== Plasma metabolites of mice on a high-fat versus a low-fat diet ==

Mice were fed either a high-fat diet, which induces obesity, or a low-fat control diet. Their blood plasma was then profiled by untargeted liquid chromatography–mass spectrometry. The study examines how diet-induced obesity links gut microbes and their metabolites to anxiety-like behaviour.

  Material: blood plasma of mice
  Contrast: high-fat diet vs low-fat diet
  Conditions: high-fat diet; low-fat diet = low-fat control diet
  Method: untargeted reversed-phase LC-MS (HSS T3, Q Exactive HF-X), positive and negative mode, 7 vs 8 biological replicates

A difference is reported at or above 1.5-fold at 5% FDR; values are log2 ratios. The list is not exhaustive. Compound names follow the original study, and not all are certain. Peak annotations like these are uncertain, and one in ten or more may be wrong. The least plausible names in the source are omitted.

Of 115 compounds compared, 2 were higher and 8 lower in “high-fat diet” than in “low-fat diet”.

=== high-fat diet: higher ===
  LPE 18:2 [+0.9, 7/7 agree]
  Nicotinamide [+0.7, 7/7 agree]

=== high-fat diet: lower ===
  Phenol sulfate [-1.6, 7/7 agree]
  PC 18:1_22:6 [-1.4, 7/7 agree]
  PC 16:0_20:5 [-1.3, 7/7 agree]
  LPE 16:1 [-1.3, 7/7 agree]
  Indoxyl sulfate [-0.9, 7/7 agree]
  LPC 20:5 [-0.7, 7/7 agree]
  LPA 16:0 [-0.7, 7/7 agree]
  Allantoin [-0.6, 7/7 agree]

Phenol sulfate and indoxyl sulfate are both formed from aromatic compounds produced by gut bacteria, and both are lower on the high-fat diet, consistent with a change in microbial metabolism. Three lipids carrying eicosapentaenoate or docosahexaenoate chains (PC 18:1_22:6, PC 16:0_20:5 and LPC 20:5) are also lower, which may reflect the fatty acid makeup of the two diets.